Title: Lipids in fasting serum of older male smokers, negative-ion reversed-phase LC-MS

Fasting serum was collected at baseline from participants of a large Finnish cancer-prevention trial in male smokers aged 50 to 69, who were randomized to alpha-tocopherol and/or beta-carotene supplements. These are the matched controls of a nested case-control study who did not develop liver cancer during follow-up. Lipids were extracted with methanol and methyl tert-butyl ether and profiled by reversed-phase liquid chromatography with negative-ion electrospray mass spectrometry.

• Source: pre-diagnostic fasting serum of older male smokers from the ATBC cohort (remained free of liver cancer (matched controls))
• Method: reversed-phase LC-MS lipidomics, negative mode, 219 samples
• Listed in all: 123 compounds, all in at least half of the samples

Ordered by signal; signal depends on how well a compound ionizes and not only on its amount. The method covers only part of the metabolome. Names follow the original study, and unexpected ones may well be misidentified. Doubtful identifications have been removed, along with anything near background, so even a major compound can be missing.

rank,metabolite
1,Oleic acid
2,Linoleic acid
3,PC 34:2
4,SM 42:2;O2
5,PC 34:1
6,LPC 16:0
7,PC 36:2
8,Palmitoleic acid
9,PC 36:5
10,PC 36:3
11,LPC 18:0
12,SM 42:1;O2
13,PC 38:6
14,SM 40:1;O2
15,PC 38:4
16,SM 34:2;O2
17,SM 41:1;O2
18,SM 40:2;O2
19,Myristic acid
20,PC 38:3
21,PC 38:5
22,SM 38:1;O2
23,LPC 18:2
24,PC 40:6
25,PC 36:4
26,SM 36:1;O2
27,Docosahexaenoic acid
28,SM 42:3;O2
29,LPC 18:1
30,Arachidonic acid
31,SM 41:2;O2
32,PE O-38:5
33,Linolenic acid
34,SM 33:1;O2
35,PC 32:1
36,PC 32:0
37,FA 20:1
38,PC O-36:4
39,PE O-40:7
40,PI 18:0_22:6
41,PE 38:4
42,PC O-38:5
43,PE O-38:7
44,PC O-34:3
45,PE 36:2
46,PE O-36:5
47,GlcCer 41:1;O2
48,PE O-36:3
49,SM 43:2;O2
50,PC 35:2
51,PE 38:6
52,PI 34:2
53,PE O-38:6
54,PC O-38:4
55,PC O-34:2
56,PC 40:5
57,PE 36:4
58,PC 38:2
59,SM 36:2;O2
60,PC 32:2
61,PC O-36:5
62,EPA
63,PC O-34:1
64,PC 35:1
65,SM 38:2;O2
66,Dihomo-gamma-linolenic acid
67,FA 20:2
68,PE O-40:8
69,PC 33:1
70,SM 43:1;O2
71,SM 34:0;O2
72,PE O-34:3
73,Nervonic acid
74,PE 34:2
75,PC 40:8
76,PC 33:2
77,PE O-36:2
78,PC O-44:5
79,PC O-32:0
80,PE O-40:6
81,LPE 18:2
82,PI 18:0_20:4
83,PC 40:7
84,PC 37:4
85,SM 32:2;O2
86,PC 40:4
87,SM 37:1;O2
88,LPC 16:1
89,PC 34:4
90,LPE 22:6
91,PC O-38:6
92,PC O-42:5
93,PE O-36:6
94,PE O-34:2
95,LPE 16:0
96,LPC 20:3
97,PC 35:4
98,PE O-40:5
99,PC O-36:2
100,SM 30:1;O2
101,PC 37:2
102,LPE 20:4
103,SM 39:2;O2
104,PC O-40:4
105,SM 32:0;O2
106,PE O-38:4
107,PE 34:1
108,PC O-36:3
109,LPC 14:0
110,FA 20:3
111,SM 36:3;O2
112,SM 44:2;O2
113,PE 36:3
114,SM 36:0;O2
115,PI 18:0_20:3
116,PI 18:0_18:2
117,SM 40:3;O2
118,PI 38:5
119,LPC 22:5
120,SM 42:0;O2
121,LPC 20:1
122,FA 22:2
123,LPC 20:2

Free fatty acids, led by oleic and linoleic acid, rank highest because their carboxylate groups ionize readily in negative mode. Phosphatidylcholines and sphingomyelins, seen here mainly as adducts, follow. Intensities reflect how well each lipid ionizes as well as how much is present, so ranks are not comparable across lipid classes.